Coumaric acid O-glucoside

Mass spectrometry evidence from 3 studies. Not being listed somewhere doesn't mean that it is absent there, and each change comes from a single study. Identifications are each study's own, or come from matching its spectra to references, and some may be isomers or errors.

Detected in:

• fruit (Fragaria x ananassa) | 1 study
• in vitro shoots (Populus nigra) | 1 study
• pasture forage (microbial community) | 1 study

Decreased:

• white vs full red stage, FaCMT3 mutant fruit, in fruit of cultivated strawberry (Fragaria x ananassa 'Benihoppe'): 8.8-fold (n=6)